# Methyl linoleate

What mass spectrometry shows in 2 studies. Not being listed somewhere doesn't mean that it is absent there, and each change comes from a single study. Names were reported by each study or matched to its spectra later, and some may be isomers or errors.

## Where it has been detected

sebum (Homo sapiens) — 1 study

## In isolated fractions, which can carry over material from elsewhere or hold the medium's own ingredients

adipocytes, culture medium (Mus musculus) — 1 study

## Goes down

Zeb1 overexpression vs control, in adipocytes after co-culture with breast cancer cells — culture medium of mouse 3T3-derived cancer-associated adipocytes previously co-cultured with EO771 breast cancer cells — 3.2x (n=6)
Zeb1 overexpression vs control — culture medium of mouse 3T3-derived adipocytes previously co-cultured with EO771 breast cancer cells — 3.2x (n=3)
Zeb1 overexpression vs control, both with A939572 — culture medium of mouse 3T3-derived adipocytes previously co-cultured with EO771 breast cancer cells — 3.1x (n=3)